**Metabolites in DMEM/F12 medium conditioned by anaerobic Escherichia coli (HILIC LC-MS, negative mode)**

Escherichia coli was grown without oxygen in DMEM/F12 medium until it reached stationary phase. The cells were then removed by centrifugation and filtration, and the cell-free supernatant was profiled. Conditioned medium like this was used to test which bacterial products suppress adiponectin secretion by fat cells. Metabolites were measured by hydrophilic-interaction chromatography with negative-ion mass spectrometry.

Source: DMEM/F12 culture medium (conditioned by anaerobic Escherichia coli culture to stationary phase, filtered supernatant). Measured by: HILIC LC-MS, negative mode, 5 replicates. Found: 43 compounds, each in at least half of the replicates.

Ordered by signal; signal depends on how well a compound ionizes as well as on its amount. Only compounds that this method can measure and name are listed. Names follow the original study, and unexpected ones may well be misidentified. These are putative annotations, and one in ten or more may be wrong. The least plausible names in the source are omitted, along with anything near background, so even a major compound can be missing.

- Lactic acid
- Pyroglutamic acid
- Valine
- Pyridoxine
- Citric acid
- Hydroxyisocaproic acid
- Anthranilic acid
- Ketoleucine
- Xanthine
- Phenyllactic acid
- Phosphate
- Pantothenic acid
- Glutamic acid
- 5-Aminopentanoic acid
- Myristic acid
- 2-Oxobutanoic acid
- Hydroxyphenyllactic acid
- Thymine
- Glycine
- Indole-3-carboxaldehyde
- Phenylpyruvic acid
- Pantoic acid
- 2-Oxoglutaric acid
- myo-Inositol
- Pseudouridine
- Biotin
- Indolelactic acid
- N-Acetylalanine
- 2-Hydroxyglutaric acid
- Pyrophosphate
- 3-Methyl-2-oxobutanoic acid
- Succinic acid
- N-Acetylglutamic acid
- 5'-Methylthioadenosine
- Deoxyuridine
- Palmitoleic acid
- Orotic acid
- Gluconic acid
- Histidine
- 3-Hydroxybutyric acid
- Glutathione disulfide
- Aspartic acid
- Xanthosine

Lactic acid gives the strongest signal, as expected for fermentative growth. The list also includes several 2-hydroxy acids that bacteria make by reducing amino-acid-derived keto acids: hydroxyisocaproic, phenyllactic, hydroxyphenyllactic and indolelactic acids. Succinic acid, another product of anaerobic metabolism, is also present.